== Conditioned medium of Limosilactobacillus fermentum M5e grown with or without added uric acid (negative-ion LC-MS) ==

Uric acid is the end product of purine breakdown in humans, and its accumulation causes hyperuricemia and gout. Some gut bacteria can take up and degrade it. Here the faecal isolate Limosilactobacillus fermentum M5e was grown anaerobically for 48 hours in MRS broth with 6400 µmol/L uric acid added, or in plain MRS broth, and the spent medium was compared by untargeted LC-MS. In the classical oxidative route, uric acid is converted to 5-hydroxyisouric acid and then to allantoin.

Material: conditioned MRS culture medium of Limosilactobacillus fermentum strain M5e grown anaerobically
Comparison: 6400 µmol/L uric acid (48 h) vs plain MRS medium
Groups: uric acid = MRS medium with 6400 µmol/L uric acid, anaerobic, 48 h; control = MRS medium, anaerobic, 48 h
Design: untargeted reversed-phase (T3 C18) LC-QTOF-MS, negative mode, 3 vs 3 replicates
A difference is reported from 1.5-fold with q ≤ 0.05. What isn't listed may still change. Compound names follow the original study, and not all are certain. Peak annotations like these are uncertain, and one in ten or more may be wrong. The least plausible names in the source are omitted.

Of 121 compounds tested, 18 were higher and 13 lower in “uric acid” than in “control”.

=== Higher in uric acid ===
5-Hydroxyisouric acid — 41-fold, 3/3 agree
Phosphoserine — 11-fold, 3/3 agree
Glycine — 4.5-fold, 3/3 agree
Hydroxyphenyllactic acid — 4-fold, 3/3 agree
Allantoin — 4-fold, 3/3 agree
N-Acetylglutamic acid — 3.6-fold, 3/3 agree
Carbamoylaspartic acid — 3.1-fold, 3/3 agree
Malic acid — 3.1-fold, 3/3 agree
Glycerol 3-phosphate — 2.8-fold, 3/3 agree
Ser-Ala — 2.8-fold, 3/3 agree
Pro-Gly — 2.5-fold, 3/3 agree
Riboflavin — 2.2-fold, 3/3 agree
6-Phosphogluconic acid — 2.1-fold, 3/3 agree
Citrulline — 2.1-fold, 3/3 agree
Ala-Ala — 2-fold, 3/3 agree
Glu-Val — 1.9-fold, 3/3 agree
2-Hydroxy-3-methylbutyric acid — 1.5-fold, 3/3 agree

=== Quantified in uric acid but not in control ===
2-Hydroxyglutaric acid — 3/3 replicates

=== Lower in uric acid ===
2-Hydroxybutyric acid — 22-fold, 3/3 agree
Ile-Val — 5.2-fold, 3/3 agree
Fructose 6-phosphate — 4.6-fold, 3/3 agree
UDP-glucose — 3.9-fold, 3/3 agree
Glucose 6-phosphate — 3.9-fold, 3/3 agree
Fructose 1,6-bisphosphate — 3.7-fold, 3/3 agree
Val-Thr — 3.5-fold, 3/3 agree
Leu-Asp — 2.3-fold, 3/3 agree
Hypoxanthine — 2-fold, 3/3 agree
UDP-N-acetylgalactosamine — 1.8-fold, 3/3 agree
Val-Gly — 1.7-fold, 3/3 agree
2-Isopropylmalic acid — 1.6-fold, 3/3 agree
Gly-Gln — 1.6-fold, 3/3 agree

5-Hydroxyisouric acid and allantoin, the first products of uric acid oxidation, are both higher with uric acid. Because this comparison includes no cell-free medium, part of this could come from non-enzymatic oxidation of the added uric acid rather than bacterial metabolism. Several sugar-phosphate and nucleotide-sugar intermediates are lower in the uric acid medium, including fructose 6-phosphate, glucose 6-phosphate, fructose 1,6-bisphosphate and UDP-glucose.